**Indole-3-propionic acid**

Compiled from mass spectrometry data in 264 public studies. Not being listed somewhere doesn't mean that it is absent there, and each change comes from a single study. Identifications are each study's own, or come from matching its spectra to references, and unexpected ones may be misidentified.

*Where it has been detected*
• blood serum (Mus musculus) | 38 studies
• blood plasma (Homo sapiens) | 36 studies
• blood serum (Homo sapiens) | 34 studies
• feces (Homo sapiens) | 23 studies
• feces (Mus musculus) | 23 studies
• blood serum (Rattus norvegicus) | 13 studies
• blood plasma (Mus musculus) | 11 studies
• rumen fluid (Bos taurus) | 6 studies
• cecal contents (Mus musculus) | 6 studies
• cecal contents (Rattus norvegicus) | 5 studies
• liver (Mus musculus) | 4 studies
• blood plasma (Rattus norvegicus) | 4 studies
• blood plasma (Bos taurus) | 3 studies
• cecal contents (Gallus gallus) | 3 studies
• colon contents (Mus musculus) | 3 studies
• blood serum (Sus scrofa) | 3 studies
• blood serum (Bos taurus) | 2 studies
• rumen fluid (Capra hircus) | 2 studies
• saliva (Homo sapiens) | 2 studies
• urine (Homo sapiens) | 2 studies
• brain (Mus musculus) | 2 studies
• gastrocnemius muscle (Mus musculus) | 2 studies
• heart (Mus musculus) | 2 studies
• blood serum (Ovis aries) | 2 studies
• feces (Rattus norvegicus) | 2 studies
• blood serum (Bos grunniens) | 1 study
• jejunum (Bos grunniens) | 1 study
• jejunum (Bos grunniens with Escherichia coli) | 1 study
• jejunum (Bos grunniens with Escherichia coli with Pediococcus pentosaceus) | 1 study
• blood serum (Canis lupus familiaris) | 1 study
• blood plasma (Canis lupus familiaris) | 1 study
• blood plasma (Capra hircus) | 1 study
• blood serum (Capra hircus) | 1 study
• blood serum (Felis catus) | 1 study
• feces (Felis catus) | 1 study
• intestinal contents (Gallus gallus) | 1 study
• cecum (Gallus gallus) | 1 study
• colorectal tumor (Homo sapiens) | 1 study
• colostrum (Homo sapiens) | 1 study
• blood (Homo sapiens) | 1 study
• dried blood spot (Homo sapiens) | 1 study
• kidney (Homo sapiens) | 1 study
• sputum (Homo sapiens) | 1 study
• skin (Homo sapiens) | 1 study
• patient-derived xenograft tumor (Homo sapiens with Mus musculus) | 1 study
• breast tumor (Homo sapiens) | 1 study
• feces (Manis javanica with Manis pentadactyla) | 1 study
• oral squamous cell carcinoma (Mus musculus) | 1 study
• heart left ventricle (Mus musculus) | 1 study
• hepatocellular carcinoma (Mus musculus) | 1 study
• intestinal contents (Mus musculus) | 1 study
• feces (Mus musculus with Limosilactobacillus fermentum) | 1 study
• colon (Mus musculus) | 1 study
• 4T1 tumor (Mus musculus) | 1 study
• feces (Mus musculus with Saccharomyces boulardii) | 1 study
• lung (Mus musculus) | 1 study
• gut contents (Mus musculus) | 1 study
• placenta (Mus musculus) | 1 study
• fetal serum (Mus musculus) | 1 study
• striatum (Mus musculus) | 1 study
• quadriceps muscle (Mus musculus) | 1 study
• rumen fluid (Ovis aries) | 1 study
• blood plasma (Ovis aries) | 1 study
• colonic contents (Ovis aries) | 1 study
• feces (Ovis aries) | 1 study
• rumen contents (Ovis aries) | 1 study
• esophagus (Rattus norvegicus) | 1 study
• liver (Rattus norvegicus) | 1 study
• feces (Sus scrofa) | 1 study
• blood plasma (Sus scrofa) | 1 study
• cecal content (Sus scrofa) | 1 study
• colon contents (Sus scrofa) | 1 study
• milk (Sus scrofa) | 1 study
• in vitro gut microbiota fermentation (microbial community with Mus musculus) | 1 study
• stinky tofu brine (microbial community with Glycine max) | 1 study
• cecal microbiota culture (microbial community with Mus musculus) | 1 study

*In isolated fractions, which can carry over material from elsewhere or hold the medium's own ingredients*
• root apoplastic fluid, culture medium (Brassica rapa with Pseudomonas sp.) | 1 study
• in vitro gut fermenter, transverse colon compartment, culture medium (microbial community) | 1 study
• in vitro gut fermenter, descending colon compartment, culture medium (microbial community) | 1 study

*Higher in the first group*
• gliadin gavage vs vehicle, both with DSS colitis — cecal contents of male mice with DSS-induced colitis — 2.9-fold (n=6)
• 15 days vs 0 days of fermentation — Changsha stinky tofu fermentation brine — 830-fold (n=6)
• 30 days vs 0 days of fermentation — Changsha stinky tofu fermentation brine — 970-fold (n=6)
• 45 days vs 0 days of fermentation — Changsha stinky tofu fermentation brine — 480-fold (n=6)
• 60 days vs 0 days of fermentation — Changsha stinky tofu fermentation brine — 270-fold (n=6)

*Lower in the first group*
• high-fat high-fructose diet vs basal diet (10 weeks) — blood plasma of male Sprague-Dawley rats — 4.1-fold (n=6)
• transplant recipients without GVHD (day 90) vs healthy sibling donors — human EDTA blood plasma from adults in HLA-identical sibling stem cell transplant pairs — 4-fold (n=30)
• COVID-19 convalescents with antibodies vs healthy — human blood plasma — 5-fold (n=17)
• COVID-19 convalescents with faded antibodies vs healthy — human blood plasma — 2-fold (n=30)
• ketogenic diet vs control purified diet, at baseline (0 h) — blood serum of mice — 2.3-fold (n=5)
• co-housed with pet store mice (4 weeks) vs specific pathogen-free, BALB/c — blood serum of BALB/c mice — 2.2-fold (n=6)
• high-fat diet (NAFLD) vs standard chow, 12 weeks — blood serum of male C57BL/6 mice — 3.6-fold (n=9)
• traumatic intracerebral hemorrhage vs controls — human blood serum — 2-fold (n=10)
• high-fat diet vs normal diet, both with LPS — blood serum of LPS-treated mice — 5.1-fold (n=6)
• intratracheal LPS (8 h) vs saline — serum of male C57BL/6 mice — 20-fold (n=5)
• high-fat diet vs standard diet, wild type — blood serum of adult male C57BL/6J mice — 11-fold (n=4)
• high-fat diet vs standard diet, NQO1 transgenic — blood serum of adult male C57BL/6J mice — 3.8-fold (n=5)
• broad-spectrum antibiotics vs untreated, both uninfected — blood serum of female C57BL/6 mice — 8.4-fold (n=6)
• end-stage renal disease vs healthy — blood serum of adults — 1.6-fold (n=68)
• calorie restriction (fasted overnight) vs ad libitum feeding (not fasted) — blood serum of 87-week-old female C57BL/6J mice — 2-fold (n=8)
• calorie restriction in two meals (fasted overnight) vs ad libitum feeding (not fasted) — blood serum of 87-week-old female C57BL/6J mice — 1.8-fold (n=8)
• breast cancer vs healthy controls — blood serum of adult women — 2.1-fold (n=27)
• cefoperazone in drinking water vs clean water — feces of mice — 24-fold (n=5)
• DSS-induced colitis vs healthy — feces of mice — 3.4-fold (n=9)
• high-fat diet vs control diet — feces of mice — 9.2-fold (n=3)
• 3% DSS colitis (7 days) vs untreated control — feces of male BALB/c mice — 15-fold (n=8)
• agar oligosaccharides vs no treatment — in vitro fermentation broth of mouse gut microbiota — 3.5-fold (n=3)
• ETEC challenge vs unchallenged control — jejunum of yak calves — 2.6-fold (n=8)
• chronic venous ulcer edge vs unwounded skin — skin biopsies from the lower leg of older human adults — 1.8-fold (n=9)